Polar metabolites of mature djulis (Chenopodium formosanum) seeds

Djulis is a grain chenopod cultivated in Taiwan and a close relative of quinoa. Seeds of one field-grown accession were ground whole. The polar phase of a methyl-tert-butyl-ether/methanol/water extraction was analysed by reverse-phase LC-MS in positive mode, and compounds were matched to an in-house library of reference standards.

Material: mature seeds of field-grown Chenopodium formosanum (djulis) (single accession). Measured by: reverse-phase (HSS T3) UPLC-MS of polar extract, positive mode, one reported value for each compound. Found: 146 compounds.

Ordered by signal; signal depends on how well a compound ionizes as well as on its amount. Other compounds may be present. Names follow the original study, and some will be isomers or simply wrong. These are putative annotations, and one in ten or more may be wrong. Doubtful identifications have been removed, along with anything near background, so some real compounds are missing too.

Betaine
Arginine
Rutin
Allantoin
Adenine
Proline
Glutamic acid
Phenylalanine
Pyroglutamic acid
Tyrosine
Guanosine
Maltotetraose
Leucine
Isoleucine
Sucrose
Valine
Nicotinic acid
Quercetin 3,7-dirhamnoside
Glutamine
Methionine
Raffinose
Aspartic acid
Histidine
4-Guanidinobutanoic acid
Lysine
Pyridoxal
N6,N6,N6-Trimethyllysine
Citric acid
Gluconolactone
Isoquercitrin
Threonine
N-Acetylglucosamine
Pipecolic acid
Serine
Quercetin 3-O-rutinoside 7-O-rhamnoside
Glu-Glu
Hypoxanthine
Quercitrin
S-Adenosylhomocysteine
Val-Glu
Glycerol 3-phosphate
Ferulic acid
Riboflavin
Sphinganine
Nicotinamide
Ile-Asp
Carnitine
Saccharopine
Homogentisic acid
Pro-Ala
Glu-Ile
Glu-Leu
AMP
2-Aminoadipic acid
Inosine
Gly-Ala
Gly-Pro
5-Methylcytosine
Pyridoxine
Val-Asp
Gly-Trp
Ornithine
Phe-Glu
Arg-Val
Azelaic acid
Lys-Gly
Arg-Phe
NADP+
Glu-Trp
Thr-Val
Pro-Glu
Asp-Val
His-Trp
Ile-Asn
Tyr-Tyr
Gly-Ile
Val-Asn
Methionine sulfoxide
Phe-Gln
Ser-Pro
Trp-Asp
Thr-Trp
Thr-Leu
Val-Leu
Trp-Glu
Tyr-Gln
Thr-Ile
Ile-Gln
CAR 2:0
ADP
Indole-3-acetyl-aspartic acid
Asn-Ile
4-Hydroxycinnamic acid
Ile-Ile
Deoxyadenosine
Ile-Ser
Ser-Ile
UMP
Val-Ile
Tyr-Val
Ile-Val
Val-Ala
Lys-Phe
Ser-Val
Val-Gly
Ile-Leu
Thr-Phe
Ile-Arg
Thymidine
Lys-Trp
Asp-Pro
Val-Phe
Ile-Thr
Suberic acid
Gln-Trp
Tyr-Ser
Phe-Val
Ile-Phe
Val-Tyr
Gln-Leu
Aminopimelic acid
Ile-Ala
Ile-Trp
Pro-Ile
Ala-Val
Tyr-Asn
Phe-Ile
Pro-Val
Ile-Pro
Leu-Ile
Sinapic acid
Tyr-Ile
Asn-Val
Leu-Tyr
Asn-Phe
Tyr-Met
Phe-Tyr
Ala-Phe
Phe-Thr
Tyr-Arg
Trp-Arg
Leu-Asn
Met-Arg
Thr-Met
Sinapaldehyde
Phe-Arg

Glycine betaine gives the strongest signal, followed by arginine and the flavonoid glycoside rutin. Further down come allantoin, adenine and free amino acids.